# Metabolites in the descending colon compartment of a human fecal SHIME fermenter (positive-mode LC-MS)

A human fecal community was maintained in a SHIME in vitro gut model. A feed of polysaccharides, yeast extract, peptone, mucin, pancreatic juice and ox bile moves through vessels that simulate successive colon regions. The descending colon vessel is the last stage and runs at a near-neutral pH (6.6-6.9). Cell-free supernatants collected over 22 days were profiled by untargeted reversed-phase LC-MS in positive ion mode.

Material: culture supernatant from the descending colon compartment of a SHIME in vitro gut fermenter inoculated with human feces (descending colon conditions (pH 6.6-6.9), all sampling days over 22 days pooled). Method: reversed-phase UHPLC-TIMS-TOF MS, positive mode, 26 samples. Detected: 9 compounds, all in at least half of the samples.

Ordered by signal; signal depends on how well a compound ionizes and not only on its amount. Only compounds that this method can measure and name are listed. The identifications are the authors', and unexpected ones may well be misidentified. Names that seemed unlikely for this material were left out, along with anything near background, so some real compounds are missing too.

1. 12-Ketolithocholic acid
2. Cyclo(Leu-Pro)
3. Cyclo(Pro-Val)
4. Cyclo(Pro-Tyr)
5. N-Acetylcadaverine
6. LPC 16:0
7. Indole-3-propionic acid
8. LPC 18:0
9. Indolelactic acid

Bacterially modified or produced compounds make up much of the list: a keto bile acid annotated as 12-ketolithocholic acid, the cyclic dipeptides cyclo(Leu-Pro), cyclo(Pro-Val) and cyclo(Pro-Tyr), N-acetylcadaverine, and the tryptophan metabolites indole-3-propionic acid and indolelactic acid. Keto bile acid isomers may not be resolved by this method. The 26 samples are repeated time points from two parallel units seeded with one donor's feces.